Title: Metabolites in Bifidobacterium animalis subsp. lactis V9 culture supernatant (negative ion mode)

Bifidobacterium animalis subsp. lactis V9 was grown in liquid culture, and the cell-free supernatant was profiled by untargeted reverse-phase LC-MS/MS in negative ion mode. The strain was one of several probiotic candidates screened for their ability to enhance gefitinib against non-small cell lung cancer. Gefitinib is an EGFR tyrosine kinase inhibitor. The supernatant holds both leftover medium components and compounds the bacteria secreted or released.

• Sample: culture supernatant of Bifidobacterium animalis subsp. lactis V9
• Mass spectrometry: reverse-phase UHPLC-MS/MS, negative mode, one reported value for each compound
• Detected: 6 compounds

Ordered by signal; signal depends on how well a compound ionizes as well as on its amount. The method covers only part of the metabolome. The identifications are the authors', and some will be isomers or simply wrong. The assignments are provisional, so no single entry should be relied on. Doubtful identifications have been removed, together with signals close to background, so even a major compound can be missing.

1. 2-Isopropylmalic acid
2. Phenylpyruvic acid
3. ADP
4. Phe-Pro
5. FAD
6. Xanthosine

The most intense identified compounds are organic acids linked to amino acid metabolism. 2-Isopropylmalic acid is an intermediate of leucine biosynthesis, and phenylpyruvic acid is the keto acid of phenylalanine. ADP, xanthosine and FAD are also detected, which may reflect some cell lysis.